Title: PC O-35:1

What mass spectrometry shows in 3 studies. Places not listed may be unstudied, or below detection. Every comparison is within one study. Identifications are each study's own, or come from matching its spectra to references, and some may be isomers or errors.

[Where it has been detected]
- young adult (Caenorhabditis elegans) — 1 study
- esophageal squamous cell carcinoma cells (Homo sapiens) — 1 study
- ovary (Mytilus edulis) — 1 study
- testis (Mytilus edulis) — 1 study